**Polar metabolites identified in neonatal mouse cortex tissue and dissociated cortical cells by HILIC positive mode**

Cortices from postnatal day 2 mice, some of them with Slc7a5 deleted in neurons, were split. One hemisphere was snap-frozen as tissue, and the other was dissociated with papain into a cell suspension. Slc7a5 carries large neutral amino acids into cells. Extracts were analysed by hydrophilic interaction chromatography in positive ion mode, and identified compounds are listed without amounts.

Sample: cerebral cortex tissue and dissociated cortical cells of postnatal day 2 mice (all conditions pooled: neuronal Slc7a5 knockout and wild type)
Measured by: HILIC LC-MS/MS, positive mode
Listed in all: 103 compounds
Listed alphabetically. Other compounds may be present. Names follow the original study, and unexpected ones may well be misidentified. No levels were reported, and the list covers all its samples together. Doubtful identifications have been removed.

1-Methyladenosine (tentative)
1-Methylguanosine (tentative)
1-Methylnicotinamide (tentative)
2-Aminoadipic acid
3-Methylhistamine (tentative)
3-Methylhistidine (tentative)
4-Guanidinobutanoic acid (tentative)
5'-Methylthioadenosine (tentative)
5-Aminovaleric acid betaine (tentative)
5-Methylcytosine (tentative)
Acetylcholine
Acetylglycine (tentative)
Acetylspermidine (tentative)
Adenine
Adenosine
Alanine
AMP
Anserine (tentative)
Arginine
Asparagine
Aspartic acid
Betaine
CAR 12:0
CAR 2:0
CAR 3:0
CAR 4:0
Carnitine
Carnosine (tentative)
CDP-choline (tentative)
Cer 18:1;O2/16:0 (tentative)
Choline
Citrulline
Creatine
Creatinine
Cystathionine (tentative)
Cystine
Cytidine
Deoxycarnitine (tentative)
Deoxycytidine
Deoxyguanosine (tentative)
Dimethylarginine (tentative)
Dimethylglycine
Ergothioneine (tentative)
GABA (tentative)
Glutamic acid
Glutamine
Glutathione
Glutathione disulfide
Gly-Pro (tentative)
Glycerophosphocholine
Glycine
GMP
Guanidoacetic acid
Guanosine
Histamine
Histidine
Hypotaurine
Hypoxanthine
IMP
Inosine
Isoleucine
Kynurenine
Leucine
Lysine
Methionine
N-Acetylarginine (tentative)
N-Acetylaspartic acid
N-Acetylaspartylglutamic acid (tentative)
N-Acetyllysine (tentative)
N-Acetylornithine (tentative)
N-Acetylputrescine (tentative)
N-Methylhistidine (tentative)
N-Monomethylarginine (tentative)
N2,N2-Dimethylguanosine (tentative)
N4-Acetylcytidine (tentative)
N6,N6,N6-Trimethyllysine (tentative)
N6-Acetyllysine (tentative)
NAD+ (tentative)
Nicotinamide
Ornithine
Pantothenic acid
Phenylalanine
Phosphocholine
Pipecolic acid
Proline
Putrescine (tentative)
S-Adenosylhomocysteine (tentative)
S-Adenosylmethionine
Serine
Sphinganine (tentative)
Sphingosine (tentative)
Taurine
Thiamine
Threonine
Trigonelline (tentative)
Trimethylamine N-oxide (tentative)
Tryptophan
Tyrosine
UDP-N-acetylglucosamine (tentative)
UMP
Urea
Urocanic acid (tentative)
Valine

Many entries are tentative identifications, including numerous methylated and acetylated amino acids and nucleosides. Brain metabolites such as N-acetylaspartic acid, acetylcholine, creatine and taurine are present. Because the list combines dissociated cells with tissue, some compounds may reflect the papain dissociation procedure.